== LacCer 18:1;O2/16:0 ==

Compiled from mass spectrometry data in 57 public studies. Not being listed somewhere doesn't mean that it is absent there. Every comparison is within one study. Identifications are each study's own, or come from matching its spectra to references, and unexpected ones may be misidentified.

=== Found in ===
blood plasma (Homo sapiens)  13 studies
blood serum (Homo sapiens)  9 studies
feces (Homo sapiens)  4 studies
breast milk (Homo sapiens)  2 studies
blood serum (Mus musculus)  2 studies
blood plasma (Mus musculus)  2 studies
liver (Mus musculus)  2 studies
milk (Equus asinus)  1 study
milk (Equus caballus)  1 study
feces (Felis catus)  1 study
blood serum (Gallus gallus)  1 study
Huh7 cells (Homo sapiens)  1 study
colostrum (Homo sapiens)  1 study
A549 cells (Homo sapiens)  1 study
tear fluid (Homo sapiens)  1 study
bronchial epithelial lining fluid (Homo sapiens)  1 study
sputum (Homo sapiens)  1 study
Ramos cells (Homo sapiens)  1 study
B cells (Homo sapiens with Human gammaherpesvirus 4)  1 study
PC-3M cells (Homo sapiens)  1 study
skin (Homo sapiens)  1 study
patient-derived xenograft tumor (Homo sapiens with Mus musculus)  1 study
breast tumor (Homo sapiens)  1 study
meconium (Homo sapiens)  1 study
leukocytes (Homo sapiens)  1 study
MCF-7 cells (Homo sapiens)  1 study
MDA-MB-231 cells (Homo sapiens)  1 study
follicular fluid (Homo sapiens)  1 study
pancreas (Homo sapiens)  1 study
Panc 10.05 cells (Homo sapiens)  1 study
breast cancer cell lines (Homo sapiens)  1 study
ISE6 cells (Ixodes scapularis)  1 study
ISE6 cells (Ixodes scapularis with Anaplasma phagocytophilum)  1 study
ISE6 cells (Ixodes scapularis with Borrelia burgdorferi)  1 study
ISE6 cells (Ixodes scapularis with Rickettsia buchneri)  1 study
MSIE cells (Mus musculus)  1 study
embryonic stem cells (Mus musculus)  1 study
placenta (Mus musculus)  1 study
fetal serum (Mus musculus)  1 study
embryonic fibroblasts (Mus musculus)  1 study
heart (Mus musculus)  1 study
blood serum (Sus scrofa)  1 study
milk (Sus scrofa)  1 study
supragingival dental plaque (microbial community with Homo sapiens)  1 study

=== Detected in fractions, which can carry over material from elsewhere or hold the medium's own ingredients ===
urine, extracellular vesicles (Homo sapiens)  1 study

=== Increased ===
immortalized mouse embryonic fibroblasts (Pkm2 floxed, Cre-ER) | Pkm2 knockout (4-hydroxytamoxifen-induced Cre-ER) vs wild type | 2.1x (n=4)
immortalized mouse small intestinal epithelial (MSIE) cells | 2 mM butyrate (2 days) vs untreated | 1.8x (n=4)
skin biopsies from the lower leg of older human adults | acute wound edge day 1 vs unwounded skin | 41x (n=13)
skin biopsies from the lower leg of older human adults | acute wound edge day 7 vs unwounded skin | 17x (n=13)
skin biopsies from the lower leg of older human adults | chronic venous ulcer edge vs unwounded skin | 13x (n=9)

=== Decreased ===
feces of pet cats | alimentary small cell lymphoma vs healthy | 3.4x (n=11)
skin biopsies from the lower leg of older human adults | acute wound edge day 7 vs day 1 | 2x (n=13)